# Polar metabolites in feces of infants with cow's milk allergy at the start of amino acid formula feeding, positive ion mode

Stool was collected from infants with IgE-mediated cow's milk allergy at the start of feeding with an amino acid-based formula, which replaces intact milk protein with free amino acids. These infants outgrew the allergy within a year. Amines, amino acids, nucleobases and vitamins were measured by targeted reverse-phase liquid chromatography–mass spectrometry in positive ion mode.

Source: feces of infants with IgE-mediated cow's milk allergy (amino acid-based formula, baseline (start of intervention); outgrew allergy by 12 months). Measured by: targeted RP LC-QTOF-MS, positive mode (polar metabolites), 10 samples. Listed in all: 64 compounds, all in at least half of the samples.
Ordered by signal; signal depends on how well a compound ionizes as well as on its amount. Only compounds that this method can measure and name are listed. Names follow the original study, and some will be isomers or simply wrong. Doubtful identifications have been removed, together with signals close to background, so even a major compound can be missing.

| Rank | Metabolite | Found in |
| --- | --- | --- |
| 1 | Leucine | 10/10 |
| 2 | Phenylalanine | 10/10 |
| 3 | Tyrosine | 10/10 |
| 4 | Isoleucine | 10/10 |
| 5 | N-Acetylcadaverine | 10/10 |
| 6 | Hypoxanthine | 10/10 |
| 7 | Proline | 10/10 |
| 8 | 5-Aminopentanoic acid | 10/10 |
| 9 | Methionine | 10/10 |
| 10 | Nicotinic acid | 10/10 |
| 11 | Citrulline | 10/10 |
| 12 | Tyramine | 10/10 |
| 13 | Pipecolic acid | 10/10 |
| 14 | N-Acetylputrescine | 10/10 |
| 15 | Urocanic acid | 10/10 |
| 16 | Uracil | 10/10 |
| 17 | Carnitine | 10/10 |
| 18 | Arginine | 10/10 |
| 19 | Choline | 10/10 |
| 20 | Creatine | 9/10 |
| 21 | Tryptamine | 9/10 |
| 22 | Riboflavin | 10/10 |
| 23 | Threonine | 10/10 |
| 24 | Alanine | 10/10 |
| 25 | Gly-Pro | 10/10 |
| 26 | Spermidine | 10/10 |
| 27 | Trimethylamine | 10/10 |
| 28 | Kynurenic acid | 10/10 |
| 29 | Thymine | 10/10 |
| 30 | ADMA | 10/10 |
| 31 | Betaine | 9/10 |
| 32 | Adenine | 10/10 |
| 33 | Glycerophosphocholine | 10/10 |
| 34 | Adenosine | 10/10 |
| 35 | 2-Aminoadipic acid | 10/10 |
| 36 | Aspartic acid | 10/10 |
| 37 | Thiamine | 8/10 |
| 38 | Sphingosine | 10/10 |
| 39 | N6,N6,N6-Trimethyllysine | 10/10 |
| 40 | N1-Methyl-2-pyridone-5-carboxamide | 8/10 |
| 41 | 1-Methyladenosine | 8/10 |
| 42 | Indole-3-acetic acid | 10/10 |
| 43 | Cytidine | 10/10 |
| 44 | Sphinganine | 10/10 |
| 45 | Inosine | 9/10 |
| 46 | CAR 12:0 | 9/10 |
| 47 | Xanthurenic acid | 9/10 |
| 48 | N2,N2-Dimethylguanosine | 10/10 |
| 49 | 4-Hydroxyproline | 10/10 |
| 50 | 4-Guanidinobutanoic acid | 10/10 |
| 51 | Ornithine | 10/10 |
| 52 | Phenethylamine | 7/10 |
| 53 | Cadaverine | 9/10 |
| 54 | 5-Hydroxytryptophan | 8/10 |
| 55 | Pyridoxal | 10/10 |
| 56 | Guanidoacetic acid | 10/10 |
| 57 | N-Acetyltyrosine | 10/10 |
| 58 | Serotonin | 8/10 |
| 59 | Dihydrouracil | 10/10 |
| 60 | Biotin | 10/10 |
| 61 | Homoarginine | 9/10 |
| 62 | Cytosine | 8/10 |
| 63 | Quinaldic acid | 9/10 |
| 64 | Ethanolamine | 10/10 |

Free amino acids dominate the top of the list, led by leucine, phenylalanine, tyrosine and isoleucine. Bacterial amino acid breakdown products also rank high, including N-acetylcadaverine, 5-aminopentanoic acid, tyramine and pipecolic acid, which are derived from lysine and tyrosine.